Title: Plasma metabolites across low-fat and high-fat diets, with and without lysine restriction, in mice

Mice were fed a low-fat or a high-fat diet, each in a normal-lysine and a lysine-restricted form. Their blood plasma was then profiled by untargeted liquid chromatography–mass spectrometry. High-fat feeding causes obesity, and lysine restriction lowers the intake of this essential amino acid.

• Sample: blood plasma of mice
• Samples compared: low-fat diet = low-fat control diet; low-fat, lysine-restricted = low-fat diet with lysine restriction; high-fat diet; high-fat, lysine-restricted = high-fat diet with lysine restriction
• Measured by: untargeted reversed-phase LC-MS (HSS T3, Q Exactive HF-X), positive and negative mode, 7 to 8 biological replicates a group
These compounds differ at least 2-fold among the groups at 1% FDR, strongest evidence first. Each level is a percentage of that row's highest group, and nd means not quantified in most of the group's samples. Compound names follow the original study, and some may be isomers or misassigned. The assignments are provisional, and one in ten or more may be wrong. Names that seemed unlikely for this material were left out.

LPE 16:1: low-fat diet = 100, low-fat, lysine-restricted = 80, high-fat diet = 31, high-fat, lysine-restricted = 37; Phenol sulfate: low-fat diet = 89, low-fat, lysine-restricted = 100, high-fat diet = 24, high-fat, lysine-restricted = 24; PC 16:0_20:5: low-fat diet = 100, low-fat, lysine-restricted = 96, high-fat diet = 35, high-fat, lysine-restricted = 24; PC 18:1_22:6: low-fat diet = 90, low-fat, lysine-restricted = 100, high-fat diet = 25, high-fat, lysine-restricted = 48; LPE 18:2: low-fat diet = 44, low-fat, lysine-restricted = 33, high-fat diet = 100, high-fat, lysine-restricted = 81; LPC 20:5: low-fat diet = 100, low-fat, lysine-restricted = 87, high-fat diet = 43, high-fat, lysine-restricted = 38; 12,13-DiHOME: low-fat diet = 100, low-fat, lysine-restricted = 56, high-fat diet = 99, high-fat, lysine-restricted = 47; 2-Oxoadipic acid: low-fat diet = 82, low-fat, lysine-restricted = 36, high-fat diet = 100, high-fat, lysine-restricted = 64; Kynurenic acid: low-fat diet = 72, low-fat, lysine-restricted = 78, high-fat diet = 44, high-fat, lysine-restricted = 100; Nicotinamide: low-fat diet = 45, low-fat, lysine-restricted = 97, high-fat diet = 86, high-fat, lysine-restricted = 100.

2-Oxoadipic acid, an intermediate of lysine breakdown, is lower in both lysine-restricted groups than in their matching diets, as expected when less lysine is eaten. Phenol sulfate, which comes from gut-bacterial metabolism, is lower in both high-fat groups. Lipids carrying eicosapentaenoate (LPC 20:5, PC 16:0_20:5) peak on the low-fat diets.